Title: SPB 18:0;O3

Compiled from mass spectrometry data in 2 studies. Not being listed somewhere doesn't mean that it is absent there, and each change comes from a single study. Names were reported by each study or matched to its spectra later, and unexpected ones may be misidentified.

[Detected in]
feces (Homo sapiens)	1 study
rhizosphere soil (microbial community with Solanum lycopersicum)	1 study
rhizosphere soil (microbial community with Solanum lycopersicum with Ralstonia solanacearum)	1 study